# Jasmonic acid

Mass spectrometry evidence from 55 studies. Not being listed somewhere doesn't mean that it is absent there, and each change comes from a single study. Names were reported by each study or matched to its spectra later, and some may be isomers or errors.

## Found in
leaf (Arabidopsis thaliana) | 2 studies
leaf (Arabidopsis thaliana with Pseudomonas syringae) | 2 studies
leaf (Camellia sinensis) | 2 studies
root (Glycine max) | 2 studies
root (Medicago sativa) | 2 studies
leaf (Triticum aestivum) | 2 studies
leaf (Amaranthus caudatus) | 1 study
leaf (Amaranthus cruentus) | 1 study
leaf (Amaranthus hypochondriacus) | 1 study
leaf (Arabidopsis thaliana with Botrytis cinerea) | 1 study
rosette (Arabidopsis thaliana) | 1 study
cell suspension culture (Arabidopsis thaliana) | 1 study
leaf (Avena sativa) | 1 study
mesophyll cells (Brassica napus) | 1 study
guard cells (Brassica napus) | 1 study
aerial parts (Brassica oleracea with Xanthomonas campestris) | 1 study
tea infusion (Camellia sinensis) | 1 study
inflorescence (Cannabis sativa) | 1 study
placenta (Capsicum annuum) | 1 study
calyx (Capsicum annuum) | 1 study
shoot apical meristem (Carica papaya) | 1 study
seed (Chenopodium quinoa) | 1 study
fruit pith (Citrus reticulata) | 1 study
pistil (Clematis) | 1 study
root (Cucurbita pepo) | 1 study
bulbil (Dioscorea polystachya) | 1 study
leaf (Epimedium brevicornu) | 1 study
leaf (Epimedium brevicornu with Aspergillus cristatus) | 1 study
root (Fragaria x ananassa) | 1 study
fruit (Fragaria × ananassa) | 1 study
leaf (Glycine max) | 1 study
seed (Glycine max) | 1 study
stem (Glycine max) | 1 study
shoot (Lavandula angustifolia) | 1 study
bud (Lycium barbarum) | 1 study
flower bud (Malus domestica) | 1 study
leaf (Medicago sativa) | 1 study
leaf (Nicotiana tabacum with Bacillus velezensis) | 1 study
leaf (Nicotiana tabacum) | 1 study
root (Nicotiana tabacum) | 1 study
developing grain (Oryza sativa) | 1 study
leaf (Oryza sativa) | 1 study
leaf sheath (Oryza sativa) | 1 study
pod (Phaseolus vulgaris) | 1 study
leaf (Polygonatum kingianum) | 1 study
leaf (Populus deltoides) | 1 study
phloem (Populus deltoides) | 1 study
root (Prunus mume with Prunus persica) | 1 study
root (Prunus mume) | 1 study
flower (Salix songarica) | 1 study
leaf (Salix songarica) | 1 study
leaf (Solanum tuberosum) | 1 study
root (Sorghum bicolor) | 1 study
anther (Triticum aestivum with Fusarium graminearum) | 1 study
leaf (Triticum aestivum with Zymoseptoria tritici) | 1 study
leaf (Zea mays) | 1 study
pasture forage (microbial community) | 1 study

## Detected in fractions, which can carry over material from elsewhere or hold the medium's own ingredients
flower, culture medium (Dendrobium officinale) | 1 study
leaf, nanovesicles (Eruca vesicaria subsp. sativa) | 1 study
root, root exudates (Glycine max) | 1 study
fruit, extracellular vesicles (Hippophae rhamnoides) | 1 study
root, root exudate (Prunus persica) | 1 study

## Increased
expansion stage (115 days) vs initiation stage (70 days) — bulbils of field-grown Tiegun yam (Dioscorea polystachya) — 2.8x (n=6)
PEG-6000 osmotic stress (48 h) vs before treatment — leaves of Zea mays B73 seedlings — 8.7x (n=3)
48 h re-watering vs 96 h PEG-6000 osmotic stress — leaves of Zea mays B73 seedlings — 2.6x (n=3)
after vs before solid-state fermentation with Aspergillus cristatus — Epimedium brevicornu leaf material for solid-state fermentation — 2.5x (n=3)
MeJA (1 h) vs before treatment, in opr3 — leaves of 4-week-old Arabidopsis thaliana plants (Wassilewskija background) — 120x (n=10)
P. syringae DC3000 vs mock (72 h), wild type Col-0 — leaves of 5-week-old Arabidopsis thaliana plants (Col-0 background) — 6.5x (n=4)
P. syringae DC3000 vs mock (72 h), med16 mutant — leaves of 5-week-old Arabidopsis thaliana plants (Col-0 background) — 11x (n=4)
P. syringae DC3000 vs mock (72 h), med18 mutant — leaves of 5-week-old Arabidopsis thaliana plants (Col-0 background) — 1.8x (n=4)
P. syringae DC3000 vs mock (72 h), cdk8 mutant — leaves of 5-week-old Arabidopsis thaliana plants (Col-0 background) — 12x (n=4); this study has 2 more such comparisons
cv. Zhaodong vs cv. Blue Moon, September (20 °C soil) — roots of field-grown Medicago sativa (alfalfa) on saline-alkali soil — 1.9x (n=4)
cv. Zhaodong vs cv. Blue Moon, October (5 °C soil) — roots of field-grown Medicago sativa (alfalfa) on saline-alkali soil — 1.6x (n=4)
hydrogen-rich water vs water (1 day) — roots of Cucurbita pepo cv. Xinhu 105 seedlings — 3.1x (n=3)
high light vs control light, 24 h — leaf rosettes of soil-grown Arabidopsis thaliana Columbia plants — 14x (n=3)
high light vs control light, 48 h — leaf rosettes of soil-grown Arabidopsis thaliana Columbia plants — 4x (n=3)

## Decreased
ino80 mutant vs wild type, 0 h after inoculation — leaves of 5-6-week-old Arabidopsis thaliana plants — 2.5x (n=6)
ino80 mutant vs wild type, 6 h after Botrytis cinerea inoculation — leaves of 5-6-week-old Arabidopsis thaliana plants — 1.9x (n=6)
ino80 mutant vs wild type, 12 h after Botrytis cinerea inoculation — leaves of 5-6-week-old Arabidopsis thaliana plants — 2.2x (n=6)
elevated temperature vs ambient, 15 days after flowering — leaves of field-grown rice during grain filling — 1.8x (n=6)
30 vs 15 days after flowering, ambient temperature — leaves of field-grown rice during grain filling — 2.7x (n=6)
med18 mutant vs wild type, both 72 h after P. syringae infection — leaves of 5-week-old Arabidopsis thaliana plants (Col-0 background) — 1.6x (n=4)
October (5 °C soil, cold acclimation) vs September (20 °C soil), cv. Zhaodong — roots of field-grown Medicago sativa (alfalfa) on saline-alkali soil — 1.9x (n=4)
chemical plus bio-organic fertilizer vs chemical fertilizer alone — roots of Nicotiana tabacum plants grown in rhizoboxes — 3.2x (n=3)
chemical plus organic fertilizer vs chemical fertilizer alone — roots of Nicotiana tabacum plants grown in rhizoboxes — 4.2x (n=3)

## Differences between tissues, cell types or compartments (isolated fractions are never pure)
flower vs leaf, both from Shihezi — Salix songarica — 2.4x higher (n=3)